LPC 14:0 (entries 1 to 164 of 328)

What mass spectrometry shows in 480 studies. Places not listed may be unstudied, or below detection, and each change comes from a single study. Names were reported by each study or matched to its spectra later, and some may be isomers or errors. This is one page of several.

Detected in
- blood serum (Mus musculus): 43 studies
- blood serum (Homo sapiens): 41 studies
- blood plasma (Homo sapiens): 39 studies
- liver (Mus musculus): 27 studies
- feces (Mus musculus): 24 studies
- blood plasma (Mus musculus): 14 studies
- blood serum (Rattus norvegicus): 14 studies
- feces (Homo sapiens): 10 studies
- heart (Mus musculus): 8 studies
- brain (Mus musculus): 8 studies
- blood serum (Bos taurus): 6 studies
- colon contents (Mus musculus): 6 studies
- cecal contents (Mus musculus): 4 studies
- intestinal contents (Mus musculus): 4 studies
- colon (Mus musculus): 4 studies
- blood plasma (Rattus norvegicus): 4 studies
- blood plasma (Bos taurus): 3 studies
- blood serum (Gallus gallus): 3 studies
- cecal contents (Gallus gallus): 3 studies
- breast milk (Homo sapiens): 3 studies
- hippocampus (Mus musculus): 3 studies
- blood serum (Ovis aries): 3 studies
- liver (Rattus norvegicus): 3 studies
- feces (Rattus norvegicus): 3 studies
- rumen fluid (Bos taurus): 2 studies
- milk (Bos taurus): 2 studies
- rumen fluid (Capra hircus): 2 studies
- blood serum (Capra hircus): 2 studies
- intestinal contents (Cyprinus carpio): 2 studies
- hepatopancreas (Eriocheir sinensis): 2 studies
- HCT116 cells (Homo sapiens): 2 studies
- HepG2 cells (Homo sapiens): 2 studies
- synovial fluid (Homo sapiens): 2 studies
- gastrocnemius muscle (Mus musculus): 2 studies
- tumor-associated macrophages (Mus musculus): 2 studies
- RAW264.7 cells (Mus musculus): 2 studies
- C2C12 cells (Mus musculus): 2 studies
- kidney (Mus musculus): 2 studies
- blood plasma (Ovis aries): 2 studies
- longissimus dorsi muscle (Ovis aries): 2 studies
- cecal contents (Rattus norvegicus): 2 studies
- esophagus (Rattus norvegicus): 2 studies
- blood serum (Sus scrofa): 2 studies
- blood plasma (Sus scrofa): 2 studies
- milk (Sus scrofa): 2 studies
- coral fragment (Acropora digitifera): 1 study
- intestinal contents (Acrossocheilus fasciatus): 1 study
- salivary gland (Aedes aegypti): 1 study
- skin (Ahaetulla prasina): 1 study
- seed (Amaranthus caudatus): 1 study
- seed (Amaranthus cruentus): 1 study
- seed (Amaranthus hypochondriacus): 1 study
- skin (Anas platyrhynchos): 1 study
- liver (Aquarana catesbeiana): 1 study
- polyp (Aurelia coerulea): 1 study
- polyp (Aurelia coerulea with Bacillus paramycoides): 1 study
- coelomic fluid (Azumapecten farreri): 1 study
- whole organism (Bombyx mori): 1 study
- BmN cells (Bombyx mori): 1 study
- liver (Bos grunniens): 1 study
- milk (Bos grunniens): 1 study
- jejunum (Bos grunniens): 1 study
- jejunum (Bos grunniens with Escherichia coli): 1 study
- jejunum (Bos grunniens with Escherichia coli with Pediococcus pentosaceus): 1 study
- rectal contents (Bos taurus): 1 study
- colostrum (Bos taurus): 1 study
- mammary epithelial cells (Bos taurus): 1 study
- root (Brassica rapa): 1 study
- milk (Bubalus bubalis): 1 study
- young adult (Caenorhabditis elegans): 1 study
- copepodite (Calanus helgolandicus with Calanus finmarchicus): 1 study
- leaf (Camellia lanceoleosa): 1 study
- root (Camellia lanceoleosa): 1 study
- stem (Camellia lanceoleosa): 1 study
- flower (Camellia lanceoleosa): 1 study
- seed coat (Camellia lanceoleosa): 1 study
- seed kernel (Camellia lanceoleosa): 1 study
- milk (Camelus bactrianus): 1 study
- ovary (Canis lupus familiaris): 1 study
- blood serum (Canis lupus familiaris): 1 study
- blood plasma (Canis lupus familiaris): 1 study
- liver (Canis lupus familiaris): 1 study
- lung (Canis lupus familiaris): 1 study
- lung (Canis lupus familiaris with Toxocara canis): 1 study
- blood plasma (Capra hircus): 1 study
- semen (Capra hircus): 1 study
- milk (Capra hircus): 1 study
- ovary (Capra hircus): 1 study
- uterus (Capra hircus): 1 study
- antler tip mesenchyme (Cervus nippon): 1 study
- cultured cells (Chaetoceros tenuissimus): 1 study
- fruit pith (Citrus reticulata): 1 study
- visceral mass (Corbicula fluminea): 1 study
- sperm (Crassostrea gigas): 1 study
- oocytes (Crassostrea gigas): 1 study
- CHO cells (Cricetulus griseus): 1 study
- larva (Danio rerio): 1 study
- intestine (Danio rerio): 1 study
- whole adult (Drosophila melanogaster): 1 study
- epidermis (Epinephelus fuscoguttatus x Epinephelus lanceolatus): 1 study
- milk (Equus caballus): 1 study
- cultured cells (Euglena gracilis): 1 study
- blood serum (Felis catus): 1 study
- blood plasma (Gallus gallus): 1 study
- cecum (Gallus gallus): 1 study
- leaf (Ginkgo biloba): 1 study
- SiHa cells (Homo sapiens): 1 study
- blood (Homo sapiens): 1 study
- Huh7 cells (Homo sapiens): 1 study
- HONE-1 cells (Homo sapiens): 1 study
- HL-60 cells (Homo sapiens): 1 study
- T47D cells (Homo sapiens): 1 study
- myometrium (Homo sapiens): 1 study
- colorectal tumor (Homo sapiens): 1 study
- carotid atherosclerotic plaque (Homo sapiens): 1 study
- NCI-H28 cells (Homo sapiens): 1 study
- bronchoalveolar lavage fluid (Homo sapiens with Mycoplasma pneumoniae): 1 study
- iPSC-derived neural cells (Homo sapiens): 1 study
- aortic valve (Homo sapiens): 1 study
- MDA-MB-231 cells (Homo sapiens): 1 study
- iPSC-derived brain organoids (Homo sapiens): 1 study
- HK-2 cells (Homo sapiens): 1 study
- neuroblastoma PDX-derived organoid cells (Homo sapiens): 1 study
- HEK293 cells (Homo sapiens): 1 study
- stomach (Homo sapiens): 1 study
- diabetic foot ulcer (Homo sapiens with Staphylococcus aureus): 1 study
- colon (Homo sapiens): 1 study
- THLE-2 cells (Homo sapiens): 1 study
- saliva (Homo sapiens): 1 study
- NCI-H460 cells (Homo sapiens): 1 study
- HEC-1-B cells (Homo sapiens): 1 study
- left atrial appendage (Homo sapiens): 1 study
- skin fibroblasts (Homo sapiens): 1 study
- tear fluid (Homo sapiens): 1 study
- seminal plasma (Homo sapiens): 1 study
- platelets (Homo sapiens): 1 study
- N/TERT-1 cells (Homo sapiens): 1 study
- A549 cells (Homo sapiens): 1 study
- A549 cells (Homo sapiens with Alphainfluenzavirus influenzae): 1 study
- 786-O xenograft tumor (Homo sapiens with Mus musculus): 1 study
- kidney (Homo sapiens): 1 study
- biliary organoids (Homo sapiens): 1 study
- Hep3B cells (Homo sapiens): 1 study
- podocytes (Homo sapiens): 1 study
- gastric cancer cell lines (Homo sapiens): 1 study
- AGS cells (Homo sapiens with Helicobacter pylori): 1 study
- AGS cells (Homo sapiens with Helicobacter pylori with Latilactobacillus sakei): 1 study
- AGS cells (Homo sapiens): 1 study
- corneal epithelial cells (Homo sapiens): 1 study
- corneal epithelial cells (Homo sapiens with Panax notoginseng): 1 study
- A2780/DDP cells (Homo sapiens): 1 study
- H1975 cells (Homo sapiens): 1 study
- breast (Homo sapiens): 1 study
- blood plasma (Homo sapiens with Trypanosoma brucei): 1 study
- oropharynx (Homo sapiens): 1 study
- uterine fluid (Homo sapiens): 1 study
- meningioma (Homo sapiens): 1 study
- blood plasma (Homo sapiens with Plasmodium falciparum): 1 study
- semen (Homo sapiens): 1 study
- THP-1 macrophages (Homo sapiens): 1 study
- activated T cells (Homo sapiens): 1 study
- pancreatic islets (Homo sapiens): 1 study
- skeletal muscle (Homo sapiens): 1 study
- nasal mucus (Homo sapiens): 1 study